== Metabolites in fine roots of Bromus erectus (upright brome) from a grassland biodiversity experiment ==

Fine roots attached to upright brome plants were recovered from soil cores in plots of the Jena Experiment, a German grassland experiment in which plots hold 1 to 60 sown species. Washed roots were frozen, freeze-dried, extracted in aqueous methanol and profiled by untargeted reversed-phase LC-MS in positive mode. Plants from plots of differing species richness are considered together.

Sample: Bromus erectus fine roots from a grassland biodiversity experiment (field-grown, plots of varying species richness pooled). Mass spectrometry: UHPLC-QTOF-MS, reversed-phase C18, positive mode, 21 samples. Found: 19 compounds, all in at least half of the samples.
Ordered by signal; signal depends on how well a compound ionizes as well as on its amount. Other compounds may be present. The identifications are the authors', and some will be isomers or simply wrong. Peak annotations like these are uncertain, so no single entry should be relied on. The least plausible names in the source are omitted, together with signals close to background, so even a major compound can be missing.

* LPC 16:0
* LPE 18:2
* Glutamic acid
* LPE 16:0
* Glutamine
* Adenine
* LPE 18:1
* Arginine
* LPC 18:3
* LPE 18:3
* Phenylacetic acid
* gamma-Glu-Leu
* Aspartic acid
* LPE 18:0
* Roseoside
* Pyridoxine
* Ile-Pro
* Leu-Val
* Leu-Leu

Lysophospholipids and the nitrogen-carrying amino acids glutamate, glutamine and arginine make up most of the annotated signal. Unlike grass leaves, which are typically rich in flavones, these roots show no prominent annotated phenolics. Names are putative assignments from fragmentation spectra.